== Apolar lipids in shoots of Arabidopsis ire1a ire1b double mutant versus wild-type seedlings ==

Shoots of 14-day-old Arabidopsis seedlings were compared between an ire1a ire1b double mutant and wild-type Col-0, both grown in vitro on 0.003% DMSO as a mock treatment. The mutant combines the SALK_018112 and SAIL_238F07 alleles. IRE1A and IRE1B are ER stress sensors of the plant unfolded protein response, acting partly through splicing of bZIP60 mRNA. Apolar lipids were profiled by reversed-phase LC-MS/MS in positive mode.

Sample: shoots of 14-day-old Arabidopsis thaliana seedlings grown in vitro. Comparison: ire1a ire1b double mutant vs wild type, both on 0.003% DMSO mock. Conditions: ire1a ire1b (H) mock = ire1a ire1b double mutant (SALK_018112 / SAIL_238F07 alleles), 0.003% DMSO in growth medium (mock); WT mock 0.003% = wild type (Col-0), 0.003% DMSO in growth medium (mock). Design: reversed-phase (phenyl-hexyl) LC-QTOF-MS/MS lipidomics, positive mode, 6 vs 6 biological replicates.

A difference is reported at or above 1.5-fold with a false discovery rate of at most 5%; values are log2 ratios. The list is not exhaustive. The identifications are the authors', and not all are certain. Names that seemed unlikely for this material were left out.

Of 102 compounds compared, 6 were higher and 2 lower in “ire1a ire1b (H) mock” than in “WT mock 0.003%”.

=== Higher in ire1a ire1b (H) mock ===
• DG 16:3_18:2; +1.1, 6/6 agree
• Cer 18:1;O3/26:0;O; +0.8, 6/6 agree
• TG 16:0_18:2_18:2; +0.7, 6/6 agree
• TG 16:0_16:0_18:3; +0.7, 6/6 agree
• TG 16:0_18:2_18:3; +0.6, 6/6 agree
• TG 16:0_16:0_18:2; +0.6, 6/6 agree

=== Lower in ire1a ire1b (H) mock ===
• PC 36:2; -0.7, 6/6 agree
• MGDG 16:0_18:1; -0.6, 6/6 agree

Several palmitate-containing triacylglycerols, a diacylglycerol and a very-long-chain ceramide are modestly higher in the mutant, while PC 36:2 and one galactolipid are lower. A second ire1a ire1b double mutant built from different alleles shows a similar shift, which argues that it follows from the loss of IRE1.